Shoot metabolite levels in peanut (Arachis hypogaea cv. Luhua 14) under no salt, NaCl stress and recovery

Hydroponic peanut seedlings were kept in standard Hoagland's solution, exposed to NaCl for 4 days, or exposed to NaCl for 4 days and then returned to salt-free solution for 3 days. Shoots were profiled by GC-MS after methoximation and silylation. The study reported that sodium accumulated in shoots was largely retained during the recovery period.

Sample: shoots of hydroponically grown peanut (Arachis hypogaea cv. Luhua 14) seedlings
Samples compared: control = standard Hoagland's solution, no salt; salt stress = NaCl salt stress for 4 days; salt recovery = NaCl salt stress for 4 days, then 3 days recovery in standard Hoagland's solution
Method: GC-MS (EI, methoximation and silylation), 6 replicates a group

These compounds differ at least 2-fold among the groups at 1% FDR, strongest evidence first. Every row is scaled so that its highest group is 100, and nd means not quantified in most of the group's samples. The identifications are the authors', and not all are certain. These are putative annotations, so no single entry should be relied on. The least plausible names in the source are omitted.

| Compound | control | salt stress | salt recovery |
| --- | --- | --- | --- |
| Proline | 3 | 61 | 100 |
| Malic acid | 100 | 23 | 14 |
| Pyroglutamic acid | 27 | 82 | 100 |
| Phosphate | 100 | 30 | 30 |
| Serine | 22 | 100 | 56 |
| Sedoheptulose | 34 | 65 | 100 |
| Methionine | 23 | 100 | 74 |
| Quinic acid | 100 | 48 | 23 |
| Urea | 24 | 77 | 100 |
| Isoleucine | 27 | 100 | 53 |
| Ornithine | 18 | 76 | 100 |
| Pyruvic acid | 100 | 29 | 35 |
| Caffeic acid | 28 | 61 | 100 |
| Citric acid | 32 | 61 | 100 |
| Glyceric acid | 100 | 42 | 75 |
| Valine | 35 | 100 | 48 |
| Glycerol | 100 | 49 | 49 |
| Lysine | 40 | 74 | 100 |
| Aspartic acid | 100 | 61 | 42 |
| Succinic acid | 100 | 50 | 74 |

Proline climbs from a low level without salt to its highest after recovery, and ornithine and urea follow a similar course, pointing to sustained activity in the proline–ornithine–arginine branch of nitrogen metabolism. Malic, quinic and pyruvic acids and inorganic phosphate are highest in unstressed shoots. The six replicates per group are three biological samples, each analysed twice.